Small molecules detected in saliva of adolescents (negative-ion LC-MS)

Saliva was collected from 12–15-year-old schoolchildren who were healthy or had dental caries together with obesity, some also with psychological disorders. Extracts were analysed by untargeted reverse-phase LC-MS in negative-ion mode. The list covers names detected across all groups taken together, with no amounts. Saliva holds both host secretions and products of oral bacteria.

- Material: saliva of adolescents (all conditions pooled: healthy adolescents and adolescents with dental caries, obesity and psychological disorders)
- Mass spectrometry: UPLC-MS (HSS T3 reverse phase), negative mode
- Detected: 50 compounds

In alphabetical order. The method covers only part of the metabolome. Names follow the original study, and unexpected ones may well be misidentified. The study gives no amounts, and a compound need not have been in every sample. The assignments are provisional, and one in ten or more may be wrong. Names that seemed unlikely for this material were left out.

- 2-Hydroxy-3-methylbutyric acid
- 2-Hydroxyisobutyric acid
- 2-Hydroxyisocaproic acid
- 2-Oxoglutaric acid
- 3-Hydroxydodecanoic acid
- 3-Hydroxymyristic acid
- Ala-Ile
- Arg-Phe
- Asn-Leu
- Azelaic acid
- Benzoic acid
- Carbamoylaspartic acid
- Citric acid
- Fructose
- Gln-Phe
- Glu-Ile
- Glucosamine
- Glucose
- Glutamic acid
- Gly-Leu
- Glyceric acid
- Ile-Gly
- Ile-Val
- Indolelactic acid
- Leu-Ile
- LPE 18:1
- Met-Leu
- N-Acetylalanine
- N-Acetylneuraminic acid
- N-Acetylphenylalanine
- Orotic acid
- Oxalic acid
- p-Cresol sulfate
- Phe-Leu
- Phenylalanine
- Pyruvic acid
- Sebacic acid
- Ser-Leu
- Ser-Phe
- Suberic acid
- Succinic acid
- Thr-Leu
- Threonic acid
- Tyr-Ile
- Tyr-Phe
- Tyr-Pro
- Tyrosine
- Uracil
- Uric acid
- Val-Ile

Short-chain hydroxy and dicarboxylic acids, central carbon intermediates such as pyruvic, citric, succinic and 2-oxoglutaric acid, and many dipeptides make up much of the list. N-acetylneuraminic acid, the sialic acid that caps salivary mucins, is also reported. Leucine and isoleucine have the same mass, so dipeptides naming one of them may contain the other.